**Arbutin**

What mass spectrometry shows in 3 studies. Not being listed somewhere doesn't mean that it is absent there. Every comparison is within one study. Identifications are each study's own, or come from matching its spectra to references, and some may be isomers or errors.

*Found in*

  root (Populus trichocarpa) | 1 study
  callus (Rhododendron bailiense) | 1 study

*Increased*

  8.0 mM vs 2.0 mM ammonium — xylem sap of greenhouse-grown Populus × canescens clone INRA 717-1B4 plants — 1.6× (n=6)
  0.4 mM vs 2.0 mM nitrate — xylem sap of greenhouse-grown Populus × canescens clone INRA 717-1B4 plants — 1.7× (n=5)

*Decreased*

  nitrate vs ammonium, both at 8.0 mM — xylem sap of greenhouse-grown Populus × canescens clone INRA 717-1B4 plants — 2.9× (n=6)